# Combined tetracycline and oxytetracycline exposure and culture supernatant metabolites of sludge-derived bacterial consortia (positive-mode LC-MS)

Consortia of one to three strains isolated from antibiotic-acclimated activated sludge were incubated for 4 h in minimal medium. The strains include Comamonas, Providencia and Brevundimonas species. Cultures received either 10 mg/L each of tetracycline and oxytetracycline, mimicking co-contamination, or no antibiotic. Both drugs inhibit bacterial protein synthesis. Tetracycline also degrades in solution to its 4-epimer and to anhydrotetracycline. Culture supernatants were compared by untargeted LC-MS.

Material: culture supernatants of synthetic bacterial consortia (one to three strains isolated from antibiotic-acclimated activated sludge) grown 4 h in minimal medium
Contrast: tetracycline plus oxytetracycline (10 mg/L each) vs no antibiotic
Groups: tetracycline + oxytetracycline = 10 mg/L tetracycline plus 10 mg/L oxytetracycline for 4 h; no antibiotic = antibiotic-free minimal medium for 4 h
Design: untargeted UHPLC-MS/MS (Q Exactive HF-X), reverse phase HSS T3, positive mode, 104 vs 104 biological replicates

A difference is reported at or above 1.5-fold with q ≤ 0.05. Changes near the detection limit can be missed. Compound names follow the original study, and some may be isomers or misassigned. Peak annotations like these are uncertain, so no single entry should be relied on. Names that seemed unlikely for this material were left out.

Of 56 compounds tested, 3 were higher and 2 lower in “tetracycline + oxytetracycline” than in “no antibiotic”.

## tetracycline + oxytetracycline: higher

| Name | Fold change | Replicates agreeing | q |
| --- | --- | --- | --- |
| Riboflavin | 5.7x | 53/58 | 5e-17 |
| Gly-Ile | 1.6x | 67/84 | 2e-06 |
| Gly-Tyr | 1.5x | 66/86 | 1e-06 |

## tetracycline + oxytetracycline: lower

| Molecule | Fold change | Replicates agreeing | q |
| --- | --- | --- | --- |
| Proline | 2.1x | 99/104 | 1e-30 |
| Indole-3-carboxaldehyde | 1.9x | 93/97 | 1e-23 |

Under the antibiotic mixture, riboflavin and the dipeptides Gly-Ile and Gly-Tyr are higher in the supernatant, and proline and indole-3-carboxaldehyde are lower. All shifts except riboflavin's are about two-fold or less. Because the data pool many strain combinations, the shifts are averages across consortia.